Title: Moupinamide

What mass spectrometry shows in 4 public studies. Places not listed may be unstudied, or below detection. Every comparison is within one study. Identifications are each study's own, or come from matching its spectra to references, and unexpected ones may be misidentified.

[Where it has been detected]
leaf (Nicotiana tabacum); 1 study
leaf (Piper sarmentosum); 1 study
flower (Piper sarmentosum); 1 study
fruit (Piper sarmentosum); 1 study
root (Piper sarmentosum); 1 study
stem (Piper sarmentosum); 1 study
leaf (Solanum lycopersicum); 1 study
leaf (Solanum tuberosum); 1 study